# Cresol sulfate

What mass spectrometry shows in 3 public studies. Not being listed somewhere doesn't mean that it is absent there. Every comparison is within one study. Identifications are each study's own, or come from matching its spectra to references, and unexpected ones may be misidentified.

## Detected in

- feces (Mus musculus): 1 study
- blood serum (Mus musculus): 1 study
- liver (Mus musculus): 1 study
- blood serum (Sus scrofa): 1 study

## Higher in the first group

- control purified diet vs chow, at baseline (0 h) [blood serum of mice]: 260x (n=5)
- ketogenic diet vs chow, at baseline (0 h) [blood serum of mice]: 68x (n=5)
- control purified diet vs chow [feces of mice]: 2.6x (n=5)

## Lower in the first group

- ketogenic diet vs control purified diet, at baseline (0 h) [blood serum of mice]: 3.3x (n=5)